== Serum metabolites of LPS-treated mice on a normal diet (negative-ion LC-MS) ==

Serum was collected from fasted mice fed a normal diet and treated with LPS, in a study of how diet-driven changes in gut flora relate to chronic inflammatory pain. The work centres on deaminotyrosine, a gut-microbial metabolite of dietary flavonoids and tyrosine. Metabolites were surveyed by untargeted liquid chromatography-mass spectrometry in negative ion mode.

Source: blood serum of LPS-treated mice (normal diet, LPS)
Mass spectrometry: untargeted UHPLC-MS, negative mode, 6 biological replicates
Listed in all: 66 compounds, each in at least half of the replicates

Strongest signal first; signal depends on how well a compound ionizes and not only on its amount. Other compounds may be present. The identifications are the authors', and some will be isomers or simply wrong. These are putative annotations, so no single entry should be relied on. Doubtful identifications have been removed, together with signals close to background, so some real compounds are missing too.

LPC 18:2
LPE 22:6
LPE 18:2
LPE 20:4
PI 38:4
LPC 22:6
LPE 18:0
LPC 20:4
Indoxyl sulfate
LPE 16:0
PE 18:0_18:2
LPE 18:1
PC 40:6
PE 38:4
PE P-18:0/22:6
Tryptophan
LPC 20:5
SM 34:1;O2
LPC 20:3
PE P-18:0/20:4
LPC 18:3
3-Methyl-2-oxovaleric acid
Phenol sulfate
7-Ketodeoxycholic acid
3-(3-Hydroxyphenyl)propionic acid sulfate
Cholesterol sulfate
Malic acid
12-HETE
LPE P-16:0
Hyocholic acid
LPE P-18:0
4-Hydroxyphenyllactic acid
PE P-16:0/20:4
PE 40:4
Azelaic acid
2-Hydroxy-3-methylpentanoic acid
N-Acetylleucine
gamma-Glu-Tyr
PE P-16:0/22:4
Threonic acid
Ala-Gly
Taurine
p-Cresol sulfate
LPE P-18:1
PE 16:0_18:2
PE 16:0_18:1
2-Oxoglutaric acid
Cer 34:1;O2
LPE 16:1
LPC 20:2
Glu-Val
Glucose
Suberic acid
LPC O-16:0
p-Cresol glucuronide
Daidzein
Deoxycholic acid
Allantoin
Deoxyuridine
2-Hydroxyglutaric acid
N-Acetylaspartic acid
2-Oxoadipic acid
N-Acetylglutamic acid
Pseudouridine
Citrulline
Xanthosine

Lysophosphatidylcholines and lysophosphatidylethanolamines lead this list, which is typical for negative-mode serum extracts. Microbe-derived sulfated compounds such as indoxyl sulfate, phenol sulfate and p-cresol sulfate are also detected, along with secondary bile acids.